Metabolites of LPS-polarized mouse peritoneal macrophages from mice given GABA during thioglycolate elicitation

Mice received an intraperitoneal thioglycolate injection, either alone or together with GABA (40 mg/kg). Three to four days later the elicited peritoneal macrophages were collected, purified by adherence and pushed toward an inflammatory M1 state with LPS, with or without IFN-γ, for 12 hours. GABA is the main inhibitory neurotransmitter and is also a metabolic precursor of succinate through the GABA shunt. Small polar metabolites were then measured by targeted HILIC tandem mass spectrometry.

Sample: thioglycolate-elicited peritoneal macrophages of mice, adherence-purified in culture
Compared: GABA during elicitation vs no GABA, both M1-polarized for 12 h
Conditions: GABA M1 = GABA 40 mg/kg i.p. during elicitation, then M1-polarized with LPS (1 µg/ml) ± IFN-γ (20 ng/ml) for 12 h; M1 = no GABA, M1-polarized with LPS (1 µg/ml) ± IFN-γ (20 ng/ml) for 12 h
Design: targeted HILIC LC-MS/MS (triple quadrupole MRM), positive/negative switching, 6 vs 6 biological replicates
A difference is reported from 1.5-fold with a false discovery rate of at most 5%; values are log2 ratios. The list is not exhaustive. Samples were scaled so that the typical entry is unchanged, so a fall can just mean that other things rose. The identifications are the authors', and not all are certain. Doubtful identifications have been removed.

Of 101 compounds compared, 10 were higher and 1 lower in “GABA M1” than in “M1”.

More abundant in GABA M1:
Inosine  +1.6
dCMP  +1.6
Uridine  +1.5
2'-O-Methyladenosine  +1.5
Deoxycytidine  +1.3
Proline  +1.0
N6-Acetyllysine  +1.0
Histamine  +0.8
Methionine  +0.7
Phenylalanine  +0.6

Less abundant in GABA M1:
Arginine  -1.9

Half of the metabolites that rise are nucleosides and nucleotides: inosine, uridine, deoxycytidine, dCMP and 2'-O-methyladenosine. Arginine falls, by 3.8-fold. GABA was given to the whole animal during elicitation rather than added to the cells, so some of these differences may reflect indirect effects on how the macrophages developed.